## Val-Arg

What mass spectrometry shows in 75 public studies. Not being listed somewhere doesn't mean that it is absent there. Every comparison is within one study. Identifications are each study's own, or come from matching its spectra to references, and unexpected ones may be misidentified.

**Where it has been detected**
- feces (Mus musculus); 10 studies
- feces (Homo sapiens); 6 studies
- cecal contents (Mus musculus); 5 studies
- saliva (Homo sapiens); 3 studies
- liver (Eleutheronema tetradactylum); 2 studies
- intestinal contents (Mus musculus); 2 studies
- colon contents (Mus musculus); 2 studies
- longissimus dorsi muscle (Ovis aries); 2 studies
- salivary gland (Aedes aegypti); 1 study
- cultured cells (Aeromonas veronii); 1 study
- feces (Andrias davidianus); 1 study
- whole body (Anopheles coluzzii with Plasmodium falciparum); 1 study
- hindgut (Apis mellifera); 1 study
- polyp (Aurelia coerulea); 1 study
- polyp (Aurelia coerulea with Bacillus paramycoides); 1 study
- fruiting body (Auricularia heimuer); 1 study
- midgut (Bombyx mori); 1 study
- jejunal contents (Bos taurus); 1 study
- cultured cells (Chlorella); 1 study
- hindgut (Cyprinus carpio); 1 study
- hindgut (Cyprinus carpio with Aeromonas hydrophila); 1 study
- intestinal contents (Cyprinus carpio); 1 study
- brain (Eleutheronema tetradactylum); 1 study
- intestine (Eleutheronema tetradactylum); 1 study
- cultured cells (Escherichia coli); 1 study
- cecal contents (Gallus gallus); 1 study
- cecum (Gallus gallus); 1 study
- jejunal contents (Gallus gallus); 1 study
- HK-2 cells (Homo sapiens); 1 study
- diabetic foot ulcer (Homo sapiens with Staphylococcus aureus); 1 study
- A549 cells (Homo sapiens); 1 study
- A549 cells (Homo sapiens with Alphainfluenzavirus influenzae); 1 study
- colorectum (Homo sapiens); 1 study
- hepatopancreas (Macrobrachium rosenbergii); 1 study
- blood serum (Mus musculus); 1 study
- heart left ventricle (Mus musculus); 1 study
- liver (Mus musculus); 1 study
- hepatocellular carcinoma (Mus musculus); 1 study
- tumor-associated macrophages (Mus musculus); 1 study
- 4T1 tumor (Mus musculus); 1 study
- intestine (Mus musculus); 1 study
- gut contents (Mus musculus); 1 study
- NIH-3T3 cells (Mus musculus); 1 study
- pod (Phaseolus vulgaris); 1 study
- feces (Rattus norvegicus); 1 study
- colon (Rattus norvegicus); 1 study
- cecal contents (Rattus norvegicus); 1 study
- feces (Rhinolophus ferrumequinum); 1 study
- midgut (Sesamia inferens); 1 study
- cultured cells (Staphylococcus aureus); 1 study
- fermented mung bean sour liquid (microbial community with Vigna radiata); 1 study
- cultured cells (microbial community); 1 study

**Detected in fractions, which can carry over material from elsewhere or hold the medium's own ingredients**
- cell suspension culture, soluble fraction (Arabidopsis thaliana); 1 study
- cultured cells, culture medium (Enterococcus faecium); 1 study
- cultured cells, culture medium (Limosilactobacillus fermentum); 1 study

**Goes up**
- cecal contents of C57 mice | DSS-induced colitis vs healthy control | 5.8× (n=8)
- mung bean sour liquid, a traditionally fermented food | 6 h vs 1 h of fermentation | 2.8× (n=6)
- mung bean sour liquid, a traditionally fermented food | 12 h vs 1 h of fermentation | 4.3× (n=6)
- mung bean sour liquid, a traditionally fermented food | 24 h vs 1 h of fermentation | 12× (n=6)